== Annotated phenolic metabolites in dried leaves of Dasyphyllum brasiliense ==

Leaves of Dasyphyllum brasiliense, a South American member of the daisy family (Asteraceae), were air-dried and extracted with aqueous ethanol, then defatted with hexane. The extract was profiled by liquid chromatography with high-resolution Orbitrap mass spectrometry as part of a screen of Asteraceae species for inhibitors of Leishmania major dihydroorotate dehydrogenase, the enzyme for the fourth step of de novo pyrimidine synthesis. Compounds were named by matching mass, retention time and fragmentation against an in-house library of Asteraceae natural products, so most names are tentative.

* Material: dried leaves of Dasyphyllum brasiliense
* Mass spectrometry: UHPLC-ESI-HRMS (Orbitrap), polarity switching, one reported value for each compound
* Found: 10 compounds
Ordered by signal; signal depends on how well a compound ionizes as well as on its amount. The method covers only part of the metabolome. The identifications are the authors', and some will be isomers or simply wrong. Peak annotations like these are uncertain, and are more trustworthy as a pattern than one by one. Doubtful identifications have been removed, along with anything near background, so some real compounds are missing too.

* Quinic acid
* 5-O-Feruloylquinic acid
* Cryptochlorogenic acid
* Rutin
* Methyl 5-O-caffeoylquinate
* Apigenin 7-glucoside
* Astragalin
* Vicenin 2
* 5-Caffeoylquinic acid
* Coumaric acid

Quinic acid stands far above everything else, ahead of its caffeoyl and feruloyl esters; part of this signal could come from breakdown of those esters during ionization. The flavonoids are mostly glycosides, including rutin, apigenin 7-glucoside, astragalin and the C-glycoside vicenin-2.